Title: Lipids annotated in a panel of cultured human breast cancer cell lines by positive-mode untargeted lipidomics

Cultured human breast cancer cell lines, both triple-negative and non-triple-negative, were extracted with cold isopropanol and water and profiled by reverse-phase UPLC coupled to a quadrupole time-of-flight mass spectrometer in positive ion mode. The work centres on sphingolipid metabolism in triple-negative breast cancer. There, ceramide is converted to glucosylceramide by glucosylceramide synthase (UGCG), the enzyme blocked by the drug eliglustat. Glucosylceramide is the starting point for more complex glycosphingolipids such as the GM3 ganglioside.

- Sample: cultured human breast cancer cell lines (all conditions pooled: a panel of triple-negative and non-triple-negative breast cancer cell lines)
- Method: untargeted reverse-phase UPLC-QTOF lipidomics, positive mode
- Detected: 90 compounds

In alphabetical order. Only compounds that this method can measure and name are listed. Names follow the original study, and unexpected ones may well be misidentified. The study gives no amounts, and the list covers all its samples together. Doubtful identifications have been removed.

CAR 16:0; CAR 2:0; CAR 4:0; Carnitine; CE 18:2; CE 20:5; CE 22:6; Cer 18:0_16:0; Cer 18:1/18:0; Cer 18:2_16:0; Cer 34:1; Cer 39:1; Cer 40:0; Cer 40:1; Cer 41:1; Cer 42:0.
Cer 42:1; Cer 43:1; Cer 44:2; Cholesterol; DG 34:2; GlcCer 42:1;O2; GM3 34:1;O2; GM3 38:1;O2; Hex3Cer 34:1;O2; LPC 16:0; LPC 16:1; LPC 18:0; LPC 18:1; LPC 20:1; LPC P-18:0 or LPC O-18:1; PC 28:0.
PC 30:0; PC 30:1; PC 32:0; PC 32:1; PC 32:2; PC 34:1; PC 34:2; PC 36:1; PC 36:2; PC 40:6; PC 40:7; PC O-32:0; PC O-32:1 or PC P-32:0; PC O-34:1 or PC P-34:0; PC O-40:5 or PC P-40:4; PE O-36:5 or PE P-36:4.
SM 34:2;O2; Sphingosine; TG 14:0_16:0_18:1; TG 16:0_16:1_18:2; TG 16:1_18:1_18:2; TG 44:0; TG 44:2; TG 46:0; TG 46:1; TG 46:2; TG 46:3; TG 47:0; TG 48:0; TG 48:2; TG 48:3; TG 49:1.
TG 49:2; TG 50:0; TG 50:1; TG 50:4; TG 51:1; TG 51:2; TG 51:3; TG 52:0; TG 52:1; TG 52:2; TG 52:5; TG 53:3; TG 53:4; TG 54:1; TG 54:2; TG 54:3.
TG 54:6; TG 54:7; TG 54:8; TG 56:1; TG 56:2; TG 56:3; TG 56:4; TG 56:7; TG 56:8; TG 58:7.

Annotations span the main lipid classes of cultured cells, including phosphatidylcholines and ether-linked phosphatidylcholines, lysophosphatidylcholines, cholesteryl esters, a wide range of triglycerides and short- to long-chain acylcarnitines. Several steps of the sphingolipid pathway studied here are represented: sphingosine, multiple ceramides, a glucosylceramide, a trihexosylceramide, GM3 gangliosides and a sphingomyelin. Many names give only total carbons and double bonds, so the individual fatty acid chains are not resolved.